## Fecal metabolites of mice across healthy, DSS colitis and Fu brick tea polysaccharide-treated groups

C57BL/6J mice received dextran sulfate sodium (DSS), which damages the colonic epithelium and serves as a model of ulcerative colitis. Some of the DSS-treated mice were also given polysaccharides from Fu brick tea, a Chinese post-fermented dark tea, and untreated mice served as controls. Feces were collected at the end of the 14-day study and profiled by untargeted liquid chromatography–mass spectrometry. Dietary polysaccharides pass undigested to the colon, where gut bacteria ferment them.

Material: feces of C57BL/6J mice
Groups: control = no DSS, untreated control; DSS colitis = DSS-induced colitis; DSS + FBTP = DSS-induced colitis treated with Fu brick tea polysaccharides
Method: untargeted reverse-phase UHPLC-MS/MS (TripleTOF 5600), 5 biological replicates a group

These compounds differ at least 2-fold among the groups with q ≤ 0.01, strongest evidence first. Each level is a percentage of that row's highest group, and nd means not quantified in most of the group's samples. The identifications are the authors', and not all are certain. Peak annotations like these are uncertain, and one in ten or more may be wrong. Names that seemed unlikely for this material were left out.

Carbamoylaspartic acid: control = 100, DSS colitis = 34, DSS + FBTP = <1; CMP: control = 100, DSS colitis = 2, DSS + FBTP = 1; LPC 18:2: control = 4, DSS colitis = 41, DSS + FBTP = 100; Hydroxyphenyllactic acid: control = 11, DSS colitis = 100, DSS + FBTP = 51; Dihydroorotic acid: control = 100, DSS colitis = 93, DSS + FBTP = 6; Ala-Pro: control = 15, DSS colitis = 100, DSS + FBTP = 46; LPC 16:0: control = 19, DSS colitis = 100, DSS + FBTP = 95; Methylmalonic acid: control = 38, DSS colitis = 100, DSS + FBTP = 20; Succinic acid: control = 34, DSS colitis = 100, DSS + FBTP = 21; Malic acid: control = 69, DSS colitis = 100, DSS + FBTP = 14; Xanthosine: control = 100, DSS colitis = 11, DSS + FBTP = 30; Gluconic acid: control = 27, DSS colitis = 100, DSS + FBTP = 25; Uridine: control = 100, DSS colitis = 16, DSS + FBTP = 58; Orotic acid: control = 100, DSS colitis = 68, DSS + FBTP = 18; Phe-Pro: control = 26, DSS colitis = 100, DSS + FBTP = 66; Gly-Pro: control = 32, DSS colitis = 100, DSS + FBTP = 51; Phenyllactic acid: control = 17, DSS colitis = 100, DSS + FBTP = 31; Methionine sulfoxide: control = 44, DSS colitis = 100, DSS + FBTP = 29; Val-Pro: control = 32, DSS colitis = 100, DSS + FBTP = 69; Thr-Ile: control = 91, DSS colitis = 100, DSS + FBTP = 46.

Pyrimidine and purine intermediates are highest in the healthy controls: carbamoylaspartic acid, dihydroorotic acid, orotic acid, CMP, uridine and xanthosine. Proline-containing dipeptides, aromatic lactic acids (phenyllactic and hydroxyphenyllactic acid) and succinic, malic and methylmalonic acid peak in the colitis group. Colitis causes mucosal bleeding and cell shedding, so some host-derived lipids in feces may come from blood or damaged tissue.